# Root metabolite levels in wild-type, BRL3-overexpressing and brassinosteroid-receptor quadruple-mutant Arabidopsis thaliana over six days of drought or watering

Soil-grown Arabidopsis thaliana plants were either kept watered or had water withheld for up to six days, and roots were sampled every day. Three genotypes were used. Col-0 is the wild type. BRL3ox overexpresses the vascular-enriched brassinosteroid receptor BRL3 as a GFP fusion from the 35S promoter. The quadruple mutant carries the weak bri1-301 allele of the receptor BRI1 and loss-of-function mutations in the receptors BRL1 and BRL3 and the co-receptor BAK1. Polar metabolites were measured by GC-TOF-MS.

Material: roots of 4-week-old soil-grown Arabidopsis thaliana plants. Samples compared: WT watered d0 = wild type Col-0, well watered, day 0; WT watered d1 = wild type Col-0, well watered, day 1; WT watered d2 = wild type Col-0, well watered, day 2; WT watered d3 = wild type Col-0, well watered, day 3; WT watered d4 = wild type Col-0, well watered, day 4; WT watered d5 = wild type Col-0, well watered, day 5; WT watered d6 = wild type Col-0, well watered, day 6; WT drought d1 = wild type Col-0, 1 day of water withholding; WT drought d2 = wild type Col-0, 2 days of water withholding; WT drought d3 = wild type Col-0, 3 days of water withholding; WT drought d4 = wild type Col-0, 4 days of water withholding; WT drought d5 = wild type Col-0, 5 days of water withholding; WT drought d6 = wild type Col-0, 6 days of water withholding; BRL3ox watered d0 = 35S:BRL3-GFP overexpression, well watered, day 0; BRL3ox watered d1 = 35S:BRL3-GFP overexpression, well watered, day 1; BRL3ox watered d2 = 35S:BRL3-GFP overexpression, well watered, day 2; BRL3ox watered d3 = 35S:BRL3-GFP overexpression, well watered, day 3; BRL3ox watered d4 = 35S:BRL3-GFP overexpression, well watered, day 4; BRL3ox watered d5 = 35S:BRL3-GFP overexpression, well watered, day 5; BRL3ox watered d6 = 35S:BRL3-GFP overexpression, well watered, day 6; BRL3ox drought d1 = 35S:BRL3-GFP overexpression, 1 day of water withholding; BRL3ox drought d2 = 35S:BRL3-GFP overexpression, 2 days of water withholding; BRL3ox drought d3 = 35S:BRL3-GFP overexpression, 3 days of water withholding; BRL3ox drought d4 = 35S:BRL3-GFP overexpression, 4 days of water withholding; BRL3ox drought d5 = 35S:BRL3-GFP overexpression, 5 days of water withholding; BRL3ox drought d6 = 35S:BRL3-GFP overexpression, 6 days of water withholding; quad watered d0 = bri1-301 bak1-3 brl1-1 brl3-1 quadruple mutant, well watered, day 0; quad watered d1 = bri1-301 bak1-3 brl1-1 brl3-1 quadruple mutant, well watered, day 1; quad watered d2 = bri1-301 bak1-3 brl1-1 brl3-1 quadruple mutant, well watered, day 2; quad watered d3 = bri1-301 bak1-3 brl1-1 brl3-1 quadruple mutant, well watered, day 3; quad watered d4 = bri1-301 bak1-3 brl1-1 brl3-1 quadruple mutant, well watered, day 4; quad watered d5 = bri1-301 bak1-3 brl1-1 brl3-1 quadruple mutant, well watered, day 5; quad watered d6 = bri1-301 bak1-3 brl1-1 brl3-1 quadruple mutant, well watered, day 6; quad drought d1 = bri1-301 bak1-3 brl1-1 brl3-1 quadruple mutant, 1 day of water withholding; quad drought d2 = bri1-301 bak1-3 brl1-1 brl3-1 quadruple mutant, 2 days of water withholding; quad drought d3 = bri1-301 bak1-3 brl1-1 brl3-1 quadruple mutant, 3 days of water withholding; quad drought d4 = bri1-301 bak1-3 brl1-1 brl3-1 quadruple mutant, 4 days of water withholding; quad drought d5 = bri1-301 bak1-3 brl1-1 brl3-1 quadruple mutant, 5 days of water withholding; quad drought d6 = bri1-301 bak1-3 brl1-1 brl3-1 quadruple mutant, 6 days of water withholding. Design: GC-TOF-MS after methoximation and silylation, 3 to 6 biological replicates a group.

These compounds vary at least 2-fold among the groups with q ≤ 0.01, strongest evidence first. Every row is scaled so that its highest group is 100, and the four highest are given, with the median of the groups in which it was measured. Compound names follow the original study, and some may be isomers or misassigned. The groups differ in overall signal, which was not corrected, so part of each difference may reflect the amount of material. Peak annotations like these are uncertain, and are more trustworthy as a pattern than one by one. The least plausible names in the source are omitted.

- Proline	BRL3ox drought d6 (100), BRL3ox drought d5 (52), WT drought d6 (37), WT drought d4 (26), median of 39 (2)
- Raffinose	WT drought d6 (100), BRL3ox drought d6 (92), BRL3ox drought d5 (45), WT drought d5 (26), median of 39 (1)
- Fructose	WT drought d6 (100), WT drought d5 (66), BRL3ox drought d6 (40), BRL3ox drought d5 (28), median of 39 (3)
- Alanine	quad drought d2 (100), quad drought d5 (75), WT watered d5 (72), BRL3ox drought d5 (69), median of 39 (36)
- Galactose	WT drought d6 (100), WT drought d5 (90), BRL3ox drought d6 (79), BRL3ox drought d5 (42), median of 39 (13)
- Phenylalanine	WT drought d6 (100), BRL3ox drought d6 (95), BRL3ox drought d5 (75), WT drought d5 (65), median of 39 (34)
- Tyrosine	BRL3ox drought d6 (100), WT drought d6 (73), quad drought d6 (60), BRL3ox drought d5 (53), median of 39 (22)
- Glutamine	quad watered d5 (100), BRL3ox drought d6 (58), quad watered d4 (55), quad drought d6 (54), median of 39 (16)
- Fumaric acid	WT watered d5 (100), WT drought d6 (98), BRL3ox watered d3 (88), WT drought d2 (85), median of 39 (53)
- Fructose 6-phosphate	BRL3ox watered d2 (100), WT drought d6 (80), BRL3ox drought d6 (71), quad watered d4 (66), median of 39 (39)
- Phosphate	quad watered d5 (100), quad drought d6 (78), quad watered d4 (73), quad watered d6 (71), median of 39 (25)
- Leucine	BRL3ox drought d6 (100), WT drought d6 (83), WT drought d4 (66), quad drought d6 (64), median of 39 (26)
- Asparagine	BRL3ox watered d0 (100), WT drought d2 (92), WT watered d1 (88), WT watered d0 (85), median of 39 (14)
- Isoleucine	BRL3ox drought d6 (100), WT drought d6 (80), WT drought d4 (64), quad drought d6 (64), median of 39 (25)
- Ribulose 5-phosphate	BRL3ox drought d6 (100), WT drought d6 (60), BRL3ox drought d5 (58), quad watered d2 (41), median of 39 (22)
- Glyceric acid	WT drought d5 (100), WT drought d6 (83), WT drought d4 (63), WT drought d3 (57), median of 39 (10)
- 4-Hydroxyproline	BRL3ox drought d6 (100), BRL3ox drought d5 (53), WT drought d6 (41), BRL3ox drought d4 (32), median of 39 (13)
- Succinic acid	BRL3ox watered d2 (100), WT drought d3 (100), WT drought d2 (92), WT drought d6 (91), median of 39 (54)
- Glucose	WT drought d6 (100), BRL3ox drought d6 (76), WT drought d5 (74), WT drought d4 (55), median of 39 (15)
- beta-Alanine	quad watered d4 (100), quad drought d5 (100), WT drought d2 (98), quad watered d5 (89), median of 39 (51)
- Threonine	BRL3ox drought d6 (100), quad watered d4 (96), WT drought d6 (87), WT drought d3 (83), median of 39 (38)
- Lysine	quad drought d6 (100), WT drought d2 (96), WT drought d4 (86), quad drought d5 (85), median of 39 (45)
- Sucrose	WT drought d6 (100), BRL3ox drought d6 (97), BRL3ox drought d5 (71), BRL3ox watered d2 (63), median of 39 (30)
- Aspartic acid	WT drought d2 (100), WT drought d3 (69), quad drought d1 (68), quad watered d4 (64), median of 39 (43)
- Galactinol	BRL3ox watered d2 (100), quad drought d2 (81), BRL3ox watered d3 (80), quad watered d5 (77), median of 39 (51)
- Citric acid	WT drought d3 (100), WT drought d5 (98), BRL3ox watered d2 (94), BRL3ox drought d6 (66), median of 39 (38)
- Stearic acid	quad drought d2 (100), WT watered d0 (100), BRL3ox watered d2 (55), quad watered d2 (44), median of 39 (11)
- Glycine	BRL3ox watered d5 (100), quad drought d6 (71), WT drought d3 (63), WT drought d6 (62), median of 39 (33)
- 2-Oxoglutaric acid	WT drought d5 (100), WT drought d6 (99), BRL3ox drought d5 (71), WT watered d5 (64), median of 39 (31)
- Malic acid	WT drought d5 (100), WT drought d3 (85), WT drought d2 (72), WT drought d4 (68), median of 39 (31)
- Pyruvic acid	WT drought d6 (100), BRL3ox drought d6 (97), BRL3ox drought d5 (73), WT drought d3 (53), median of 39 (32)
- Spermidine	WT drought d2 (100), WT drought d6 (98), BRL3ox watered d2 (78), BRL3ox drought d6 (77), median of 39 (48)
- Putrescine	WT watered d5 (100), quad watered d5 (57), BRL3ox watered d5 (55), WT drought d2 (51), median of 39 (19)
- Adenine	BRL3ox drought d6 (100), WT drought d6 (79), WT drought d3 (54), BRL3ox drought d5 (50), median of 39 (34)
- GABA	BRL3ox drought d6 (100), BRL3ox watered d2 (84), WT drought d6 (77), quad watered d4 (74), median of 39 (43)
- Pyroglutamic acid	quad watered d5 (100), WT drought d3 (88), WT watered d5 (74), quad watered d4 (68), median of 39 (44)
- Ornithine	quad drought d6 (100), quad watered d5 (86), quad watered d4 (75), BRL3ox watered d5 (73), median of 39 (41)
- Urea	BRL3ox drought d1 (100), quad drought d6 (100), BRL3ox watered d5 (99), WT drought d2 (91), median of 39 (49)
- myo-Inositol	WT drought d6 (100), BRL3ox drought d6 (94), WT drought d5 (82), WT drought d3 (76), median of 39 (32)
- Uracil	BRL3ox watered d3 (100), WT drought d2 (93), BRL3ox watered d5 (88), WT watered d5 (86), median of 39 (50)
- Tryptophan	BRL3ox drought d6 (100), WT drought d6 (91), BRL3ox drought d5 (69), WT drought d5 (52), median of 39 (27)
- Arginine	quad watered d5 (100), BRL3ox drought d6 (88), quad watered d4 (82), BRL3ox drought d4 (79), median of 39 (40)

Proline, raffinose, fructose, galactose, glucose and sucrose all reach their highest levels after six days without water, in either wild-type or BRL3ox roots, which fits their role as compatible solutes. The watered series also fluctuates from day to day: glutamine, phosphate, pyroglutamic acid and arginine peak in quadruple-mutant roots on watered day 5. Peaks in a single watered group should therefore be read with caution.